Metabolites detected by positive-mode LC-MS in feces of late-pregnant Anhui white goats

Rectal fecal samples were collected before morning feeding from pregnant Anhui white does in late gestation. Some animals were healthy and others had pregnancy toxemia, a metabolic disease of late pregnancy involving ketosis, hypocalcemia and hepatic lipidosis. The two groups are combined to list the compounds identified by untargeted reverse-phase LC-MS in positive ion mode.

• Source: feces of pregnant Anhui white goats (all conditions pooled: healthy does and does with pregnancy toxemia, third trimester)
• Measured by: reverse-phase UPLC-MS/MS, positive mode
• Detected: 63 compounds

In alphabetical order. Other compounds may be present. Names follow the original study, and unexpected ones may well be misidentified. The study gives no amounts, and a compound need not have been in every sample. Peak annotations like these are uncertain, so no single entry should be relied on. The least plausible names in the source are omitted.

• 2-Aminoadipic acid
• 3-Ureidopropionic acid
• 4-Pyridoxic acid
• 7-Methylguanine
• Adenine
• Adenosine
• Ala-Pro
• Alanine
• alpha-Tocopherol
• Arginine
• Asn-Pro
• Asn-Val
• Asp-Pro
• Aspartic acid
• Betaine
• CAR 2:0
• Carnitine
• Choline
• Citrulline
• Creatine
• Creatinine
• Cytidine
• Cytosine
• Deoxyadenosine
• Deoxycytidine
• Deoxyguanosine
• Deoxyinosine
• Diaminopimelic acid
• GABA
• Glu-Pro
• Glucosamine
• Glutamic acid
• Guanine
• Hypoxanthine
• Inosine
• Isoleucine
• Leu-Asn
• Leucine
• Lys-Val
• Lysine
• Methionine
• Methionine sulfoxide
• N-Acetylmuramic acid
• Nicotinic acid
• Phenylacetylglycine
• Proline
• Pyridoxal
• Pyridoxamine
• Pyroglutamic acid
• Pyropheophorbide a
• Serine
• Taurine
• Thiamine
• Thymine
• Trigonelline
• Tyrosine
• Uracil
• Uric acid
• Uridine
• Urocanic acid
• Val-Val
• Valine
• Xanthine

Amino acids, short dipeptides and nucleosides with their bases dominate the list, as expected from microbial protein and nucleic acid turnover in the gut. Diaminopimelic acid and N-acetylmuramic acid are components of bacterial cell walls. Pyropheophorbide a, a chlorophyll degradation product, comes from the plant diet.